## Metabolites detected in the expanding xylem of aspen (Populus tremula) stems, positive-mode LC-MS

Stem blocks from mature field-grown aspen trees of one clone were cryosectioned tangentially from bark inward. Sections identified anatomically as expanding xylem were analysed by reversed-phase LC-MS in positive ion mode. In this zone, newly formed wood cells enlarge before they lay down lignified secondary walls.

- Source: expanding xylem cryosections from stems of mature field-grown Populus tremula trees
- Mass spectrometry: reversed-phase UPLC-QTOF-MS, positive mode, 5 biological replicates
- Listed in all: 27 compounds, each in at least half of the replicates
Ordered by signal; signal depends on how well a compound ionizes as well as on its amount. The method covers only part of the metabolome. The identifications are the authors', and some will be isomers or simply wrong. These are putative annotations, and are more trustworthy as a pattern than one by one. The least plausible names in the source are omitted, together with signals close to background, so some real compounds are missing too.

- Syringic acid glucoside
- MGDG 18:3_18:3
- PE 18:2_18:2
- Gentisic acid 2-O-glucoside
- Salicin
- Phenylalanine
- DGDG 18:3_18:3
- DGDG 16:0_18:3
- DGDG 18:2_18:2
- Vanillic acid glucoside
- LPE 18:2
- LPE 16:0
- Salicylic acid glucoside
- DGDG 18:2_18:3
- Salicyloylsalicin
- Salirepin
- MGDG 18:2_18:3
- MGDG 18:2_18:2
- threo-Guaiacylglycerol beta-coniferyl ether
- Methyl salicylate 2-O-glucoside
- 5-Hydroxyconiferaldehyde arabinopyranosyl-(1-6)-glucopyranoside
- Feruloyl glucoside
- Trichocarposide
- Populoside
- G(t8-O-4)S(8-O-4)S
- Tremuloidin
- Hydroxybenzoic acid

Syringic acid glucoside heads the list, and galactolipids, phosphatidylethanolamines and phenylalanine are prominent. Salicin is also prominent. Lignin-type oligomers such as guaiacylglycerol coniferyl ether appear at low levels.